## p-Coumaric acid sulfate

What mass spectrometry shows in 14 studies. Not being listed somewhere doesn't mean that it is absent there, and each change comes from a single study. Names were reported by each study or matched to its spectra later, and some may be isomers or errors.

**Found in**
* blood serum (Mus musculus)  5 studies
* urine (Homo sapiens)  3 studies
* blood plasma (Mus musculus)  1 study
* prostate (Mus musculus)  1 study
* fetal serum (Mus musculus)  1 study
* liver (Mus musculus)  1 study
* blood plasma (Rattus norvegicus)  1 study
* blood serum (Rattus norvegicus)  1 study

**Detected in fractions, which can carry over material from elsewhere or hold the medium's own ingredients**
* root exudates (Zostera marina)  1 study

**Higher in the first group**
* Pangxiejiao extract 1 g/kg/d vs none, both on high-fat high-fructose diet — blood plasma of male Sprague-Dawley rats — 6.6-fold (n=6)
* Charles River (hyperparasitemia-susceptible) vs Jackson (resistant) vendor mice — blood serum of 7-week-old female C57BL/6 mice — 3.9-fold (n=6)
* Envigo (hyperparasitemia-susceptible) vs Jackson (resistant) vendor mice — blood serum of 7-week-old female C57BL/6 mice — 2.4-fold (n=6)
* calorie restriction (fasted overnight) vs ad libitum feeding (not fasted) — blood serum of 87-week-old female C57BL/6J mice — 4.8-fold (n=8)
* calorie restriction in two meals (fasted overnight) vs ad libitum feeding (not fasted) — blood serum of 87-week-old female C57BL/6J mice — 9.1-fold (n=8)
* antibiotic treatment vs untreated — feces of female C57BL/6J mice — quantified only in antibiotics (n=8)

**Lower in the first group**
* high-fat high-fructose diet vs basal diet (10 weeks) — blood plasma of male Sprague-Dawley rats — 3.2-fold (n=6)